## Fatty acids, acylcarnitines and polar lipids detected by reverse-phase LC-MRM in human N/TERT-1 keratinocytes

Immortalised human N/TERT-1 keratinocytes were treated with an ethanol vehicle or with oligomycin and antimycin A for 2 hours to depolarise mitochondria, then left to recover for 24 hours. This treatment triggers clearance of the damaged mitochondria in lysosomes. Lipids were extracted with cold isopropanol and measured by targeted multiple reaction monitoring after reverse-phase chromatography.

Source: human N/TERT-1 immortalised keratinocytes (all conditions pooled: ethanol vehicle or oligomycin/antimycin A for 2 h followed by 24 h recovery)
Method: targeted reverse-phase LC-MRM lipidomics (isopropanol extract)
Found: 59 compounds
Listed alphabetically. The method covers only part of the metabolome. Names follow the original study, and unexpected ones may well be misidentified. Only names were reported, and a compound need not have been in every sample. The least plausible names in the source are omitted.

Arachidic acid
Behenic acid
CAR 10:0
CAR 12:0
CAR 14:0
CAR 16:0
CAR 16:1
CAR 18:0
CAR 18:2
CAR 2:0
CAR 3:0
CAR 4:0
CAR 5:0
CAR 6:0
Carnitine
Cholesterol
FA 16:1
FA 18:1
FA 18:2
FA 18:3
FA 20:1
FA 20:2
FA 20:3
FA 20:4
FA 20:5
FA 22:4
FA 22:5
FA 22:6
FA 24:1
Heptadecanoic acid
Hexacosanoic acid
Lauric acid
Lignoceric acid
LPA 16:0
LPA 18:0
LPA 18:1
LPI 16:0
LPI 18:0
LPI 18:1
LPI 20:4
LPS 18:0
LPS 18:1
Myristic acid
PA 34:1
PA 34:2
PA 36:1
PA 36:2
PA 38:4
Palmitic acid
Pentadecanoic acid
PS 34:1
PS 36:1
PS 36:2
PS 38:4
PS 40:6
S1P
Sphinganine
Sphingosine
Stearic acid

The species in this list were detected in either condition, and no amounts are given. They include saturated and polyunsaturated free fatty acids and acylcarnitines from acetyl up to stearoyl, along with free cholesterol, phosphatidic acids, phosphatidylserines, and lysophosphatidic, lysophosphatidylinositol and lysophosphatidylserine species. Sphingosine, sphinganine and sphingosine 1-phosphate are also present.